# Indoleacetylglycine

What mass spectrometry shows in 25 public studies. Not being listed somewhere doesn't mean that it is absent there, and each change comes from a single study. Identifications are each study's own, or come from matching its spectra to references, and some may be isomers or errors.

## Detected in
- blood serum (Mus musculus); 9 studies
- blood plasma (Mus musculus); 3 studies
- urine (Homo sapiens); 2 studies
- liver (Mus musculus); 2 studies
- blood serum (Rattus norvegicus); 2 studies
- feces (Felis catus); 1 study
- cecal contents (Mus musculus); 1 study
- gastrocnemius muscle (Mus musculus); 1 study
- prostate (Mus musculus); 1 study
- placenta (Mus musculus); 1 study
- fetal serum (Mus musculus); 1 study
- blood serum (Ovis aries); 1 study
- blood plasma (Rattus norvegicus); 1 study
- blood serum (Sus scrofa); 1 study
- heart (Sus scrofa); 1 study
- leaf (Zea mays); 1 study

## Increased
- Roundup 50 mg/kg/day glyphosate equivalent (90 days) vs untreated [blood serum of female Sprague-Dawley rats]: 1.6-fold (n=10)
- oxymatrine 160 mg/kg (8 weeks) vs untreated, both on high-fat diet [serum of Sprague-Dawley rats]: 1.8-fold (n=6)
- Charles River (hyperparasitemia-susceptible) vs Jackson (resistant) vendor mice [blood serum of 7-week-old female C57BL/6 mice]: 1.8-fold (n=6)
- PEG-6000 osmotic stress (48 h) vs before treatment [leaves of Zea mays B73 seedlings]: 2.2-fold (n=3)
- PEG-6000 osmotic stress (96 h) vs before treatment [leaves of Zea mays B73 seedlings]: 2.4-fold (n=3)

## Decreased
- high-fat high-sucrose diet vs low-fat low-sucrose diet [liver of C57BL/6 mice]: 1.6-fold (n=8)